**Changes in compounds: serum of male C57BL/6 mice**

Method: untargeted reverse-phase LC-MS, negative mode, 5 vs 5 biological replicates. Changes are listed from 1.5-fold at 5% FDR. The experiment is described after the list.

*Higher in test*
PE 40:6: 10x, 5/5 agree, q=0.0003; 3-Hydroxybutyric acid: 8.7x, 5/5 agree, q=1e-05; Acetylglycine: 6.3x, 5/5 agree, q=0.0007; 2-Hydroxybutyric acid: 5.9x, 5/5 agree, q=2e-05; PE 36:3: 4.2x, 5/5 agree, q=0.01; PE 38:4: 4.1x, 5/5 agree, q=0.0007; Cer 34:1;O2: 4x, 5/5 agree, q=0.002; FA 22:4: 3.8x, 5/5 agree, q=0.002; Hexanoylglycine: 3.5x, 5/5 agree, q=0.003; Isobutyrylglycine: 2.9x, 5/5 agree, q=0.002; 2-Oxoadipic acid: 2.9x, 4/5 agree, q=0.03; FA 22:5: 2.7x, 5/5 agree, q=0.001; PE 36:2: 2.7x, 5/5 agree, q=0.003; 3-Hydroxy-3-methylglutaric acid: 2.6x, 5/5 agree, q=0.003; EPA: 2.3x, 5/5 agree, q=0.005; Thymidine: 2.3x, 5/5 agree, q=0.002; LPE 22:6: 2.2x, 5/5 agree, q=4e-05; Pantothenic acid: 2.2x, 5/5 agree, q=0.002; Docosahexaenoic acid: 1.9x, 5/5 agree, q=0.001; LPG 18:2: 1.9x, 5/5 agree, q=0.006; LPG 16:0: 1.8x, 5/5 agree, q=0.02; LPS 20:4: 1.8x, 5/5 agree, q=0.02; 9-HODE: 1.7x, 5/5 agree, q=0.006; LPE 16:0: 1.7x, 5/5 agree, q=0.0004; LPG 18:1: 1.5x, 5/5 agree, q=0.01; LPE 18:0: 1.5x, 5/5 agree, q=0.003.

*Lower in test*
Daidzein 4'-sulfate: 83x, 5/5 agree, q=0.0002; Equol 4'-O-glucuronide: 65x, 5/5 agree, q=0.001; Daidzein: 52x, 5/5 agree, q=0.0002; 4-Ethylphenyl sulfate: 32x, 5/5 agree, q=0.002; 3-Oxocholic acid: 26x, 5/5 agree, q=0.02; Daidzein 7-O-glucuronide: 20x, 5/5 agree, q=1e-05; Deoxycholic acid: 14x, 5/5 agree, q=0.006; Indoleacrylic acid: 13x, 5/5 agree, q=0.007; Hippuric acid: 11x, 5/5 agree, q=0.0003; 3a,6b,7a,12a-Tetrahydroxy-5b-cholanoic acid: 9.4x, 5/5 agree, q=0.03; Xanthine: 6.6x, 5/5 agree, q=0.04; Phenyl glucuronide: 5.6x, 5/5 agree, q=0.009; Enterolactone sulfate: 4.4x, 5/5 agree, q=0.006; Phenol sulfate: 4.2x, 5/5 agree, q=0.002; PC O-18:1/20:4: 4.2x, 5/5 agree, q=0.02; Phenyllactic acid: 3.7x, 5/5 agree, q=0.0005; LPC 20:1: 3.6x, 5/5 agree, q=0.0006; Indoxyl sulfate: 3.5x, 5/5 agree, q=0.0003.
LPI 18:2: 2.9x, 5/5 agree, q=0.003; Phenylpyruvic acid: 2.4x, 5/5 agree, q=0.005; Dodecanedioic acid: 2.3x, 5/5 agree, q=0.0004; Azelaic acid: 2.3x, 5/5 agree, q=0.001; LPE O-16:0: 2.2x, 5/5 agree, q=0.002; LPI 18:1: 2.1x, 5/5 agree, q=0.0006; PE P-16:0/18:2: 1.9x, 5/5 agree, q=0.003; 2-Oxoglutaric acid: 1.9x, 5/5 agree, q=0.01; LPI 22:6: 1.9x, 4/5 agree, q=0.03; LPC 20:2: 1.8x, 5/5 agree, q=0.001; Citrulline: 1.6x, 5/5 agree, q=0.001; N-Acetyltyrosine: 1.6x, 5/5 agree, q=0.02; LPI 16:0: 1.6x, 5/5 agree, q=0.006; LPI 20:4: 1.5x, 5/5 agree, q=0.04.

The two groups: intratracheal LPS (8 h) vs saline. Male C57BL/6 mice received either lipopolysaccharide (LPS, 5 mg/kg) or saline into the trachea after 28 days on plain drinking water, and serum was collected 8 hours later. Intratracheal LPS is a standard model of acute lung injury, and it also causes systemic sickness responses. Compound names come from untargeted database matching and are putative.

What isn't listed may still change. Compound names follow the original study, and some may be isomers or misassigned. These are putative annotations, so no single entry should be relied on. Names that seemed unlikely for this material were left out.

After LPS, the ketone body 3-hydroxybutyric acid rises, together with 2-hydroxybutyric acid and short- and medium-chain acylglycines. Diet- and microbe-derived compounds fall steeply, including daidzein and its conjugates, equol glucuronide, 4-ethylphenyl sulfate, hippuric acid, indoxyl sulfate and deoxycholic acid. Together these fit a fasting-like state in sick animals, but food intake was not reported.